== Lactucin ==

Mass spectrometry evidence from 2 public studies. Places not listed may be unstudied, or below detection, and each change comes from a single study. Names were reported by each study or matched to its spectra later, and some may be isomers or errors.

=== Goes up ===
* forcing at 21 °C vs 11 °C, both 3 weeks, variety Symphonie, in leaves of forced Belgian endive (Cichorium intybus) chicons: 3.5× (n=10)
* forcing at 21 °C vs 11 °C, both 3 weeks, variety Takine, in leaves of forced Belgian endive (Cichorium intybus) chicons: 4.2× (n=9)
* forcing at 21 °C vs 11 °C, both 3 weeks, variety Vintor, in leaves of forced Belgian endive (Cichorium intybus) chicons: 1.9× (n=10)

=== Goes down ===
* variety Takine vs Symphonie, both forced 3 weeks at 16 °C, in leaves of forced Belgian endive (Cichorium intybus) chicons: 1.8× (n=10)
* 5 days of storage at 7 °C vs just after cutting, fast-browning cultivar, in fresh-cut leaf midribs of iceberg lettuce (Lactuca sativa): 3× (n=5)